== TG 16:0_32:1 ==

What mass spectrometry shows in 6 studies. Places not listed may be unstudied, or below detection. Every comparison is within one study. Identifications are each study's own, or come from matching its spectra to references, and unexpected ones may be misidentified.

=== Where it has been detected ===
- N/TERT-1 cells (Homo sapiens)  1 study
- blood serum (Homo sapiens)  1 study
- blood plasma (Homo sapiens)  1 study
- breast cancer cell lines (Homo sapiens)  1 study
- EO771 cells (Mus musculus)  1 study

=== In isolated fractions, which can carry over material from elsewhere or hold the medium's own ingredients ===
- BV-2 cells, culture medium (Mus musculus)  1 study

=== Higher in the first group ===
- 6-month convalescence vs acute COVID-19, in EDTA blood plasma of adults: 1.8× (n=117)